Title: TG 18:1_36:4

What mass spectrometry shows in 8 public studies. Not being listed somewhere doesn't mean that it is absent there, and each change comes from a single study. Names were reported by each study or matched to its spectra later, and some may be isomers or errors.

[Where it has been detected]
  blood plasma (Homo sapiens) | 2 studies
  N/TERT-1 cells (Homo sapiens) | 1 study
  786-O xenograft tumor (Homo sapiens with Mus musculus) | 1 study
  blood serum (Homo sapiens) | 1 study
  breast cancer cell lines (Homo sapiens) | 1 study
  EO771 cells (Mus musculus) | 1 study

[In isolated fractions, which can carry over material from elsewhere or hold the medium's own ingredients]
  BV-2 cells, culture medium (Mus musculus) | 1 study

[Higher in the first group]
  acute COVID-19 (at hospital admission) vs healthy controls — EDTA blood plasma of adults — 1.7× (n=28)
  6 months after COVID-19 hospitalization vs healthy controls — EDTA blood plasma of adults — 1.7× (n=28)
  palmitoleic acid (5 µM, 2 days) vs DMSO — mouse EO771 breast cancer cells — 6.2× (n=3)